**Intestinal metabolites in LPS-induced septic versus control C57BL/6 mice (positive ion mode)**

Mice were given lipopolysaccharide (LPS), the endotoxin of Gram-negative bacteria, to model sepsis, and their intestinal tissue was compared with that of control mice. Methanol extracts were profiled by untargeted reverse-phase LC-MS in positive ion mode. The broader study examined whether berberine, a plant isoquinoline alkaloid, protects the intestinal barrier in this model.

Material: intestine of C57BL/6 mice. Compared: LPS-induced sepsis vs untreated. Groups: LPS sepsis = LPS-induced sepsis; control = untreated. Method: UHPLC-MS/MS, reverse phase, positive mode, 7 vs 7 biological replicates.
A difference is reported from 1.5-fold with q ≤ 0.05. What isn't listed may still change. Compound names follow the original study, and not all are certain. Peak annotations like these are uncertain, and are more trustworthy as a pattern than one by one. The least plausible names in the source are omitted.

Of 156 compounds tested, 5 were higher and none lower in “LPS sepsis” than in “control”.

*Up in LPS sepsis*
Thr-Leu: 2.6×; Ile-Ile: 2.4×; Thr-Phe: 2.3×; Val-Phe: 2.1×; Ala-Leu: 2×.

Five dipeptides containing hydrophobic or branched-chain residues are higher in septic mice, which could reflect increased protein breakdown in the inflamed gut. The intestinal segment is not specified and luminal contents may contribute.